**N,N-Dimethyl-5-aminovaleric acid**

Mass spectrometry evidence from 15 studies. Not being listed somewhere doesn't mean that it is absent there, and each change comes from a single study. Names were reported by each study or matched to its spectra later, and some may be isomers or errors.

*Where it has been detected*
* blood serum (Homo sapiens) [4 studies]
* feces (Homo sapiens) [3 studies]
* blood plasma (Homo sapiens) [2 studies]
* urine (Homo sapiens) [2 studies]
* seed (Amaranthus caudatus) [1 study]
* seed (Amaranthus cruentus) [1 study]
* seed (Amaranthus hypochondriacus) [1 study]
* placenta (Mus musculus) [1 study]
* feces (Mus musculus) [1 study]
* cecal content (Rattus norvegicus) [1 study]
* blood serum (Sus scrofa) [1 study]

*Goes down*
* antibiotic treatment vs untreated, in feces of female C57BL/6J mice: 7.4x (n=8)